**Metabolites of Arabidopsis Col-0 leaves 24 hours after Pseudomonas syringae infiltration**

Leaves of 5-week-old wild-type Col-0 Arabidopsis plants were infiltrated with Pseudomonas syringae pv. tomato DC3000, a virulent bacterial pathogen of Arabidopsis, and harvested after 24 hours. Extracts were profiled by reverse-phase LC-MS in positive ion mode.

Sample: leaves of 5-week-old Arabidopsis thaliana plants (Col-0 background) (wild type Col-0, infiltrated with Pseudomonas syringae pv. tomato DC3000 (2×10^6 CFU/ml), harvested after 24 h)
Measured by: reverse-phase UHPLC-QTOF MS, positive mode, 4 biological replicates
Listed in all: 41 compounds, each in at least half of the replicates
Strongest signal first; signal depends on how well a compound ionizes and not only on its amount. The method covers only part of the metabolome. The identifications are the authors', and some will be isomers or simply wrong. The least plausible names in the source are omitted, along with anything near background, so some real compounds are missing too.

8-Methylsulfinyloctyl isothiocyanate; Phenylalanine; Leucine; Kaempferitrin; Isoleucine; Kaempferol 3-(2''-rhamnosylgalactoside) 7-rhamnoside; Proline; Adenosine; Tryptophan; Glutamic acid; Pipecolic acid; Tyrosine; Pyroglutamic acid; Glutamine; Uric acid; Threonine; LPC 18:2; Sinapic acid; Quercetin 3-[rhamnosyl-(1->2)-rhamnosyl-(1->6)-glucoside]; Succinyladenosine.
Guanosine; GABA; LPC 18:3; Uracil; Ile-Leu; Citrulline; Phe-Ile; Xanthine; 5'-Methylthioadenosine; Ile-Ile; LPE 18:2; Arginine; LPC 18:1; Asp-Leu; Hypoxanthine; Jasmonoylisoleucine; Phe-Glu; LPC 18:0; Phe-Val; gamma-Glu-Leu.
gamma-Glu-Ile.

Pipecolic acid, a lysine-derived signal for systemic acquired resistance, is detected together with tryptophan and the active jasmonate jasmonoyl-isoleucine. A breakdown product of an aliphatic glucosinolate, kaempferol glycosides and free aromatic and branched-chain amino acids make up the top of the list.